== Polar cationic plasma metabolites on day 14 versus day 10 of experimental autoimmune myocarditis in vehicle-treated mice ==

Autoimmune myocarditis was induced in male BALB/c mice by immunizing them on days 0 and 7 with a cardiac myosin peptide in complete Freund's adjuvant. Vehicle-treated mice received water by gavage, and separate groups gave plasma on day 10 or day 14. Heart inflammation in this model builds toward a peak around days 14 to 21.

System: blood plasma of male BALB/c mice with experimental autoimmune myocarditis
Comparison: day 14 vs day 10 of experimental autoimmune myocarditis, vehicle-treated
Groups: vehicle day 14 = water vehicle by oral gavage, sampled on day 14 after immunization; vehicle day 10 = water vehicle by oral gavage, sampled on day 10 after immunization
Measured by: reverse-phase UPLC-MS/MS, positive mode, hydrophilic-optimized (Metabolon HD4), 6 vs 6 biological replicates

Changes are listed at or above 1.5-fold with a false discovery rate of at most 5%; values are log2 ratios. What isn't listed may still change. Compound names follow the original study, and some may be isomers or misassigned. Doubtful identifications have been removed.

Of 213 compounds tested, none was higher and 1 lower in “vehicle day 14” than in “vehicle day 10”.

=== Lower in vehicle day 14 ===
Phosphoenolpyruvic acid  -0.7

Phosphoenolpyruvate is lower on day 14 than on day 10 in this method.